# 15-HETE

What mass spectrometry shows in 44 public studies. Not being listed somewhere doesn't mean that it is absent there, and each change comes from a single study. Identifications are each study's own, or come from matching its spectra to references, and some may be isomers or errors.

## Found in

* blood serum (Mus musculus) | 5 studies
* blood serum (Homo sapiens) | 4 studies
* liver (Mus musculus) | 4 studies
* blood plasma (Homo sapiens) | 2 studies
* heart (Mus musculus) | 2 studies
* colon (Mus musculus) | 2 studies
* blood plasma (Mus musculus) | 2 studies
* liver (Gallus gallus) | 1 study
* diabetic foot ulcer (Homo sapiens with Staphylococcus aureus) | 1 study
* skin fibroblasts (Homo sapiens) | 1 study
* 786-O xenograft tumor (Homo sapiens with Mus musculus) | 1 study
* breast (Homo sapiens) | 1 study
* skin (Homo sapiens) | 1 study
* saliva (Homo sapiens) | 1 study
* colorectum (Homo sapiens) | 1 study
* pancreas (Homo sapiens) | 1 study
* heart left ventricle (Mus musculus) | 1 study
* colon contents (Mus musculus) | 1 study
* skin wound (Mus musculus) | 1 study
* skin (Mus musculus) | 1 study
* gastrocnemius muscle (Mus musculus) | 1 study
* kidney (Mus musculus) | 1 study
* microglia (Mus musculus) | 1 study
* bronchoalveolar lavage fluid (Mus musculus) | 1 study
* bronchoalveolar lavage fluid (Mus musculus with Influenza A virus) | 1 study
* macrophages (Mus musculus) | 1 study
* quadriceps muscle (Mus musculus) | 1 study
* longissimus dorsi muscle (Ovis aries) | 1 study
* liver (Rattus norvegicus) | 1 study
* lung (Rattus norvegicus) | 1 study
* feces (Rattus norvegicus) | 1 study
* blood plasma (Rattus norvegicus) | 1 study

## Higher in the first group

* blood plasma of 40-week-old rats | spontaneously hypertensive rats vs Wistar-Kyoto rats | 2.3x (n=6)
* bronchoalveolar lavage fluid of C57BL/6 mice | influenza X31 infection (day 7) vs mock | 2.2x (n=10)
* bronchoalveolar lavage fluid of C57BL/6 mice | influenza PR8 infection, 200 PFU (day 7) vs mock | 1.9x (n=10)
* bronchoalveolar lavage fluid of C57BL/6 mice | influenza PR8 infection (19 days) vs mock (PBS, 19 days) | 4.9x (n=4)
* bronchoalveolar lavage fluid of C57BL/6 mice | influenza PR8 infection (6 days) vs mock (PBS, 19 days) | 21x (n=4)
* bronchoalveolar lavage fluid of C57BL/6 mice | influenza PR8 infection (9 days) vs mock (PBS, 19 days) | 19x (n=4)
* bronchoalveolar lavage fluid of C57BL/6 mice | influenza PR8 infection (11 days) vs mock (PBS, 19 days) | 12x (n=4)
* bronchoalveolar lavage fluid of C57BL/6 mice | influenza PR8 infection (13 days) vs mock (PBS, 19 days) | 8x (n=3)
* bronchoalveolar lavage fluid of C57BL/6 mice | influenza PR8 infection (day 3) vs PBS mock | 1.9x (n=5)
* bronchoalveolar lavage fluid of C57BL/6 mice | influenza PR8 infection (day 6) vs PBS mock | 8.1x (n=5)
* bronchoalveolar lavage fluid of C57BL/6 mice | influenza PR8 infection (day 9) vs PBS mock | 7.2x (n=5)
* bronchoalveolar lavage fluid of C57BL/6 mice | influenza PR8 infection (day 11) vs PBS mock (day 11) | 2x (n=5)
* bronchoalveolar lavage fluid of C57BL/6 mice | influenza X31 day 3 vs mock (PBS, day 13) | 3.4x (n=4)
* bronchoalveolar lavage fluid of C57BL/6 mice | influenza X31 day 5 vs mock (PBS, day 13) | 4.3x (n=4)
* bronchoalveolar lavage fluid of C57BL/6 mice | influenza X31 day 7 vs mock (PBS, day 13) | 5.5x (n=4)
* bronchoalveolar lavage fluid of C57BL/6 mice | influenza X31 day 10 vs mock (PBS, day 13) | 4.1x (n=4); this study has 4 more such comparisons
* left ventricular myocardium of male C57BL/6J mice | myocardial ischemia-reperfusion (infarct border zone) vs sham | 2.3x (n=8)
* liver of adult male C57BL/6J mice | high-fat diet vs standard diet, NQO1 transgenic | 1.6x (n=5)
* liver of 90-week-old Rhode Island Red hens | severe hepatic steatosis vs healthy liver | 3.4x (n=7)
* skin biopsies from the lower leg of older human adults | acute wound edge day 7 vs unwounded skin | 2.9x (n=13)
* skin biopsies from the lower leg of older human adults | acute wound edge day 7 vs day 1 | 4.8x (n=13)

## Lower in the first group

* hearts of 15-week-old male FVB mice | ErbB2 knock-in plus ERRα knockout vs wild type | 1.8x (n=8)
* hearts of 15-week-old male FVB mice | ErbB2 knock-in plus ERRα knockout vs ErbB2 knock-in alone | 1.8x (n=8)
* biofilm-infected diabetic skin wound tissue of C57BL/6J mice | Rhein hydrogel vs vehicle | 1.9x (n=3)